**PC 39:7**

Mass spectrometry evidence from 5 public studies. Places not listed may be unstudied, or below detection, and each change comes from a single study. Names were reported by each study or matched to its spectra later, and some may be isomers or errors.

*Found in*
• young adult (Caenorhabditis elegans)  1 study
• blood plasma (Homo sapiens)  1 study
• heart (Mus musculus)  1 study
• liver (Mus musculus)  1 study
• ovary (Mytilus edulis)  1 study
• testis (Mytilus edulis)  1 study

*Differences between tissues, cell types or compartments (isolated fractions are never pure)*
• ovary vs testis [Mytilus edulis]: 1.6-fold lower (n=43)